== Metabolites identified in exosome-like nanovesicles from sea buckthorn (Hippophae rhamnoides) fruit ==

Exosome-like nanovesicles were isolated from sea buckthorn fruits collected in Tibet by sucrose density gradient ultracentrifugation and checked by particle sizing and electron microscopy. Their small-molecule cargo was surveyed by untargeted liquid chromatography with high-resolution tandem mass spectrometry, with compounds named by matching accurate mass and fragment spectra against a plant library. These plant-derived vesicles were being studied as a possible treatment for glucocorticoid-induced muscle wasting.

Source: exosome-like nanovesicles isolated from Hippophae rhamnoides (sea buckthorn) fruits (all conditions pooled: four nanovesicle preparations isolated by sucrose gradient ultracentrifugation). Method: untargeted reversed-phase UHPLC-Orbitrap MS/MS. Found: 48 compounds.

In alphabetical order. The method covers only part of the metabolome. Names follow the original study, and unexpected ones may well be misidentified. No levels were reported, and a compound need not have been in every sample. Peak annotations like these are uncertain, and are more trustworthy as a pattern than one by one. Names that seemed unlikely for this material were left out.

• 12,13-DiHOME
• 13-HODE
• 13-HOTrE
• 4-Hydroxybenzoic acid
• 9,10,13-TriHOME
• Adenine
• Adenosine
• alpha-Linolenic acid
• Azelaic acid
• Choline
• Citric acid
• DG 18:3_18:3
• DGMG 18:3
• Epigallocatechin
• Glycerophosphocholine
• Hyperoside
• Isorhamnetin
• Jasmonic acid
• Kaempferol
• Leu-Ala
• Leucine
• Linoleic acid
• LPC 16:0
• LPC 18:1
• LPC 18:2
• LPC 18:3
• LPE 16:0
• LPE 18:1
• LPE 18:2
• LPE 18:3
• LPI 16:0
• Malic acid
• MG 18:1
• MG 18:2
• MG 18:3
• Narcissin
• Oleanolic acid
• Oxalic acid
• Pantothenic acid
• PE 16:0_18:1
• PE 18:0_18:2
• Phenylalanine
• Phosphate
• Phytosphingosine
• Pyroglutamic acid
• Quinic acid
• Rutin
• Succinic acid

The identifications include flavonols typical of sea buckthorn fruit, such as isorhamnetin and its rutinoside narcissin, alongside kaempferol, rutin and hyperoside. Membrane-derived lipids are well represented, with lysophosphatidylcholines and lysophosphatidylethanolamines, the plant galactolipid DGMG 18:3, and oxidized linoleic and linolenic acid products such as 13-HODE, 13-HOTrE and 12,13-DiHOME. Because the list gives no amounts, it cannot show which compounds dominate, and soluble fruit metabolites co-sedimenting with the vesicles may contribute to it.